== Metabolites reported in Klebsiella pneumoniae cells from wild-type and bolA deletion strains ==

Klebsiella pneumoniae, a hypervirulent liver-abscess strain, was grown overnight in LB broth, and washed cell pellets were extracted with methanol–water for untargeted LC-MS metabolomics. The wild type and a mutant lacking bolA were both sampled. BolA is a stationary-phase transcriptional regulator known in related enteric bacteria to influence cell shape, biofilm formation and stress tolerance. Here it was studied as a possible virulence factor.

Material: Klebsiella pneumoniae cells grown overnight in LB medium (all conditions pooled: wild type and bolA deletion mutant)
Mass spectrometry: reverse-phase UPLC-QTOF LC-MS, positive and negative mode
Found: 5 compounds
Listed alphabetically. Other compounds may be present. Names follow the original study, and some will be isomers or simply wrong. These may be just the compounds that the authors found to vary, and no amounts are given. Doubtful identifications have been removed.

Agmatine
Biotin
Cadaverine
FAD
Guanosine

This list is a short, curated set of named compounds, not a full survey of the metabolome. It includes two polyamines, agmatine and cadaverine, which arise from decarboxylation of arginine and lysine. The others are the nucleoside guanosine and two cofactors, FAD and biotin.